# Phenylacetylglutamine

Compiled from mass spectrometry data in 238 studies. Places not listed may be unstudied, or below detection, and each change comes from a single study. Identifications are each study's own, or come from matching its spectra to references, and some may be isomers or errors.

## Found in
  blood serum (Homo sapiens)	49 studies
  blood plasma (Homo sapiens)	41 studies
  feces (Homo sapiens)	33 studies
  blood serum (Mus musculus)	16 studies
  urine (Homo sapiens)	14 studies
  feces (Mus musculus)	10 studies
  blood serum (Rattus norvegicus)	5 studies
  blood serum (Bos taurus)	3 studies
  blood plasma (Bos taurus)	3 studies
  colon contents (Mus musculus)	3 studies
  feces (Bos taurus)	2 studies
  blood serum (Capra hircus)	2 studies
  seminal plasma (Homo sapiens)	2 studies
  saliva (Homo sapiens)	2 studies
  synovial fluid (Homo sapiens)	2 studies
  breast milk (Homo sapiens)	2 studies
  cecal contents (Mus musculus)	2 studies
  intestinal contents (Mus musculus)	2 studies
  liver (Mus musculus)	2 studies
  kidney (Mus musculus)	2 studies
  cecal contents (Rattus norvegicus)	2 studies
  jejunum (Bos grunniens)	1 study
  jejunum (Bos grunniens with Escherichia coli)	1 study
  jejunum (Bos grunniens with Escherichia coli with Pediococcus pentosaceus)	1 study
  liver (Bos taurus)	1 study
  rumen epithelium (Bos taurus)	1 study
  rumen fluid (Bos taurus)	1 study
  jejunal contents (Bos taurus)	1 study
  rectal contents (Bos taurus)	1 study
  colostrum (Bos taurus)	1 study
  blood serum (Canis lupus familiaris)	1 study
  liver (Capra hircus)	1 study
  rectal contents (Capra hircus)	1 study
  ovary (Capra hircus)	1 study
  uterus (Capra hircus)	1 study
  liver (Homo sapiens)	1 study
  colorectal tumor (Homo sapiens)	1 study
  carotid atherosclerotic plaque (Homo sapiens)	1 study
  bronchoalveolar lavage fluid (Homo sapiens with Mycoplasma pneumoniae)	1 study
  vaginal secretion (Homo sapiens)	1 study
  colostrum (Homo sapiens)	1 study
  blood (Homo sapiens)	1 study
  stomach (Homo sapiens)	1 study
  diabetic foot ulcer (Homo sapiens with Staphylococcus aureus)	1 study
  colon (Homo sapiens)	1 study
  left atrial appendage (Homo sapiens)	1 study
  cerebrospinal fluid (Homo sapiens)	1 study
  tear fluid (Homo sapiens)	1 study
  platelets (Homo sapiens)	1 study
  kidney (Homo sapiens)	1 study
  vitreous humor (Homo sapiens)	1 study
  bronchial epithelial lining fluid (Homo sapiens)	1 study
  nasal lavage fluid (Homo sapiens)	1 study
  sputum (Homo sapiens)	1 study
  skin (Homo sapiens)	1 study
  meconium (Homo sapiens)	1 study
  blood plasma (Homo sapiens with Trypanosoma brucei)	1 study
  uterine fluid (Homo sapiens)	1 study
  semen (Homo sapiens)	1 study
  nasal mucus (Homo sapiens)	1 study
  colorectum (Homo sapiens)	1 study
  follicular fluid (Homo sapiens)	1 study
  pancreas (Homo sapiens)	1 study
  cecal contents (Mus musculus with Clostridioides difficile)	1 study
  duodenal contents (Mus musculus)	1 study
  jejunal contents (Mus musculus)	1 study
  ileal contents (Mus musculus)	1 study
  blood plasma (Mus musculus)	1 study
  hepatocellular carcinoma (Mus musculus)	1 study
  intestine (Mus musculus)	1 study
  gut contents (Mus musculus)	1 study
  fetal serum (Mus musculus)	1 study
  heart (Mus musculus)	1 study
  blood plasma (Oryctolagus cuniculus)	1 study
  blood plasma (Ovis aries)	1 study
  blood serum (Ovis aries)	1 study
  feces (Panthera tigris altaica)	1 study
  feces (Rattus norvegicus)	1 study
  urine (Rattus norvegicus)	1 study
  liver (Rattus norvegicus)	1 study
  feces (Rhinolophus ferrumequinum)	1 study

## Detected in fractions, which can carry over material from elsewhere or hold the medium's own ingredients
  urine, extracellular vesicles (Homo sapiens)	1 study
  HepaRG cells, culture medium (Homo sapiens)	1 study

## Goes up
  fasting blood plasma of adults | Parkinson's disease vs healthy controls | 1.9-fold (n=50)
  human blood plasma | hepatocellular carcinoma vs healthy donors | 3.7-fold (n=35)
  human blood plasma | benign hepatic lesions vs healthy donors | 2.2-fold (n=35)
  blood plasma of adult humans | steroid-induced ONFH stage I/II vs healthy controls | 2.7-fold (n=10)
  blood plasma of adult humans | steroid-induced ONFH stage III/IV vs healthy controls | 2.4-fold (n=19)
  blood plasma of adult humans | traumatic ONFH stage I/II vs healthy controls | 2.3-fold (n=13)
  blood plasma of adult humans | traumatic ONFH stage III/IV vs healthy controls | 2.1-fold (n=32)
  blood serum of female Sprague-Dawley rats | ovariectomy vs sham operation | 2.8-fold (n=8)
  blood serum of adults | anemia of chronic renal failure vs healthy controls | 16-fold (n=20)
  fasting blood serum from adults | diabetic kidney disease vs controls | 33-fold (n=8)
  human serum | chronic kidney disease vs healthy | 5.4-fold (n=9)
  serum of Sprague-Dawley rats | podophyllotoxin (20 mg/kg/day) vs control | 2.4-fold (n=7)
  blood serum of dairy goats | heat stress vs normal control | 3-fold (n=6)
  serum of adult COVID-19 patients without major comorbidities | critical vs asymptomatic COVID-19 | 3-fold (n=5)
  serum of adult COVID-19 patients without major comorbidities | fatal vs asymptomatic COVID-19 | 7.3-fold (n=16)
  blood serum of adults | end-stage renal disease vs healthy | 41-fold (n=68)
  feces of mice | gefitinib vs untreated, NSCLC model | 2.5-fold (n=3)
  human feces | inflammatory bowel disease vs healthy controls | 39-fold (n=43)
  feces of infants with IgE-mediated cow's milk allergy | synbiotic-supplemented vs standard amino acid formula for 6 months, infants who outgrew the allergy | 12-fold (n=10)
  left kidneys of male C57BL/6J mice | unilateral ureteral obstruction (14 days) vs sham, Insig1 flox/flox controls | 5.6-fold (n=5)
  left kidneys of male C57BL/6J mice | unilateral ureteral obstruction (14 days) vs sham, proximal tubule Insig1 knockout | 5.9-fold (n=5)
  human semen | men aged 45-54 vs men aged 26-30 | 2-fold (n=30)
  uterus of female Jining Gray goats | 2 months old vs newborn | 7.9-fold (n=5)

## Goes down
  human EDTA blood plasma from adults in HLA-identical sibling stem cell transplant pairs | acute GVHD onset vs no GVHD (day 90), allogeneic stem cell transplant recipients | 2.5-fold (n=26)
  blood serum of female Sprague-Dawley rats | total flavonoids of Rhizoma Drynariae (67.5 mg/kg/d) vs untreated, both ovariectomized | 2.9-fold (n=8)
  blood serum of 87-week-old female C57BL/6J mice | calorie restriction (fasted overnight) vs ad libitum feeding (not fasted) | 2.6-fold (n=8)
  blood serum of 87-week-old female C57BL/6J mice | calorie restriction in two meals (fasted overnight) vs ad libitum feeding (not fasted) | 2.4-fold (n=8)
  cecal content of 7-week-old female C57BL/6 mice | Envigo (hyperparasitemia-susceptible) vs Jackson (resistant) vendor mice | 1.7-fold (n=6)
  feces of people taking metformin | high vs low responders to metformin | 4.8-fold (n=23)
  surgically resected human kidney tissue from clear cell renal cell carcinoma patients | ccRCC tumour vs adjacent normal kidney | 14-fold (n=11)